**Headspace volatiles of Francisella tularensis subsp. novicida U112 broth cultures at 48 versus 24 hours after inoculation**

Francisella tularensis subsp. novicida U112, a low-virulence relative of the tularemia agent, was grown in shaken flasks of modified Mueller-Hinton broth supplemented with glucose, ferric pyrophosphate and IsoVitaleX. Volatile compounds in the flask headspace were collected on solid-phase microextraction fibres and identified by gas chromatography-mass spectrometry against a spectral library. Sampling at successive times after inoculation tracks how the culture's volatile output shifts as it moves through its growth phases.

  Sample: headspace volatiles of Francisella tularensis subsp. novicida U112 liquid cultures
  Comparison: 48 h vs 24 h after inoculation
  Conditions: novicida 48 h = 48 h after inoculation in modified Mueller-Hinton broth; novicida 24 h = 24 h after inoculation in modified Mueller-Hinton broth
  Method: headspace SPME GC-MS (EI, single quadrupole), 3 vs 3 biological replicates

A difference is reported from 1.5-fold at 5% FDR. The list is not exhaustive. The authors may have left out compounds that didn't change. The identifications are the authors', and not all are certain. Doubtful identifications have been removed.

Of 7 compounds compared, none was higher and 4 lower in “novicida 48 h” than in “novicida 24 h”.

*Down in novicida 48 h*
  2-Undecanone [6.8×, 3/3 agree, q=0.0009]
  2-Tridecanone [5.7×, 3/3 agree, q=0.0009]
  2-Heptanone [2.3×, 3/3 agree, q=0.0009]
  2-Nonanone [1.9×, 3/3 agree, q=0.008]

The compounds that fall at the later time are odd-chain 2-alkanones (methyl ketones, C7 to C13), a class that distinguishes this organism's headspace from that of the medium alone. The longer-chain 2-undecanone and 2-tridecanone fall furthest. Headspace signals are relative peak areas from vented flasks, not absolute amounts, and identifications rest on library spectra and retention indices.